## Trp-Met

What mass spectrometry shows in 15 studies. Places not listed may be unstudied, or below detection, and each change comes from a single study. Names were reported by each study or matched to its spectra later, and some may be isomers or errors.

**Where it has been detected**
feces (Mus musculus)  3 studies
jejunal contents (Bos taurus)  1 study
cecal contents (Gallus gallus)  1 study
diabetic foot ulcer (Homo sapiens with Staphylococcus aureus)  1 study
feces (Homo sapiens)  1 study
colorectum (Homo sapiens)  1 study
intestinal contents (Micropterus salmoides)  1 study
flower (Piper sarmentosum)  1 study
fruit (Piper sarmentosum)  1 study
colon (Rattus norvegicus)  1 study
intestinal contents (Siniperca chuatsi)  1 study

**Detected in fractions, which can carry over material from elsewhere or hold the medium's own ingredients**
cultured cells, culture medium (Enterococcus faecium)  1 study
cultured cells, culture medium (Limosilactobacillus fermentum)  1 study

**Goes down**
LB broth culture supernatant for Sphingomonas paucimobilis; Sphingomonas paucimobilis-conditioned vs uninoculated LB medium: 6.8-fold (n=3)